Small-molecule metabolites in whole blood of control hairless mice (HILIC LC-MS, negative mode)

Whole blood was drawn from the heart of hairless mice that received no resveratrol and served as controls for an oral dosing experiment. It was taken 4 h after the sham dosing. The blood was extracted in cold aqueous methanol and analysed by hydrophilic-interaction LC-MS in negative ion mode.

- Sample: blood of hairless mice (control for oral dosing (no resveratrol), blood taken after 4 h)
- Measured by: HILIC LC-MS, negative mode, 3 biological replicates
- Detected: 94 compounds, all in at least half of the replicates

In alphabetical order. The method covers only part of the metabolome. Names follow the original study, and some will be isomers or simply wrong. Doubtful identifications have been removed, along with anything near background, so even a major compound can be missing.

- 1,5-Anhydroglucitol
- 1-Methyladenosine
- 1-Methylguanosine
- 2-Aminoadipic acid
- 6-Phosphogluconic acid
- Adenine
- ADP
- AMP
- Arginine
- Argininosuccinic acid
- Asparagine
- Aspartic acid
- ATP
- CAR 2:0
- CAR 4:0
- Carnitine
- CDP
- CDP-choline
- Chenodeoxycholic acid
- Citric acid
- Citrulline
- Creatine
- Creatinine
- CTP
- Cytidine
- Dimethylguanosine
- Diphosphoglyceric acid
- Ergothioneine
- Fructose 1,6-bisphosphate
- Fructose 6-phosphate
- GDP
- GDP-glucose
- Gluconic acid
- Glucosamine
- Glucose
- Glucose 6-phosphate
- Glutamic acid
- Glutamine
- Glutaric acid
- Glutathione disulfide
- Glycerol 2-phosphate
- Glycerophosphocholine
- GMP
- GTP
- Guanosine
- Hippuric acid
- Histidine
- Hypoxanthine
- IMP
- Indoxyl sulfate
- Inosine
- Kynurenine
- Lysine
- Malic acid
- Methionine
- Methylhistidine
- Methyllysine
- myo-Inositol
- N-Acetylaspartic acid
- N-Acetylglutamic acid
- N-Acetylleucine or N-Acetylisoleucine
- N-Acetylornithine
- N2-Acetyllysine
- N6-Acetyllysine
- NAD+
- NADH
- NADP+
- Nicotinamide
- Ophthalmic acid
- Ornithine
- Pantothenic acid
- Pentose phosphate
- Phenylalanine
- Phosphocreatine
- Phosphoglyceric acid
- Proline
- Quinolinic acid
- S-Adenosylhomocysteine
- Sedoheptulose 7-phosphate
- Serine
- Succinic acid
- Taurine
- Threonine
- Tryptophan
- Tyrosine
- UDP
- UDP-glucose
- UDP-glucuronic acid
- UDP-N-acetylglucosamine
- UMP
- Uric acid
- Uridine
- UTP
- Valine

Because the samples are whole blood, the list includes red-cell metabolites such as ATP, ADP, diphosphoglyceric acid, glutathione disulfide, NAD(P) cofactors and UDP-sugars, alongside plasma components like glucose, amino acids, creatinine and chenodeoxycholic acid. Ophthalmic acid and ergothioneine, both typical of erythrocytes, were also detected.